== Fecal lipid and bile acid changes in female mice after intravenous oncolytic VSVΔ51 ==

Female mice received a tail-vein injection of the oncolytic virus VSVΔ51 or PBS, and feces were collected over the following days. VSVΔ51 is a vesicular stomatitis virus whose matrix protein lacks methionine 51. This leaves it unable to block interferon responses, so it replicates mainly in tumour cells with defective antiviral signalling. Less polar fecal metabolites, including bile acids and fatty acids, were measured by targeted reverse-phase LC-MS/MS.

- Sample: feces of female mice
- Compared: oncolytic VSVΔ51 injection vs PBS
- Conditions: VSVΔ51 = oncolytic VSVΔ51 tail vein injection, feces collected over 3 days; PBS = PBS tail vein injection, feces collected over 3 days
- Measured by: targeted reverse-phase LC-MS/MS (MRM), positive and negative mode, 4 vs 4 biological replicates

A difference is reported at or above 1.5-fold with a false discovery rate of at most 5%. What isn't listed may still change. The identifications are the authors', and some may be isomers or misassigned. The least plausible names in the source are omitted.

Of 130 compounds compared, 6 were higher and 7 lower in “VSVΔ51” than in “PBS”.

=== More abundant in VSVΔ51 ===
- Cholic acid: 26×
- Glycocholic acid: 8.3×
- Taurodeoxycholic acid: 7.8×
- Taurochenodeoxycholic acid: 7.3×
- Taurohyodeoxycholic acid: 5×
- 7-Dehydrocholic acid: 4×

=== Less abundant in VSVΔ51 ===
- Phenylacetylglycine: 16×
- MG 18:1: 9.2×
- Equol: 5.7×
- Indole-3-carboxylic acid: 4.6×
- Adipic acid: 3.6×
- 2-Hydroxyphenylacetic acid: 3.5×
- Xanthurenic acid: 3×

Increases are dominated by bile acids: cholic acid, its glycine conjugate glycocholic acid, and taurine conjugates of other bile acids. The rise in conjugated bile acids is consistent with less bacterial deconjugation, though the largest increase is in unconjugated cholic acid, and altered hepatic bile output after systemic infection could also contribute. Phenylacetylglycine and xanthurenic acid, which fall, are also urinary products, so differences in urine contact with the feces may add to those changes.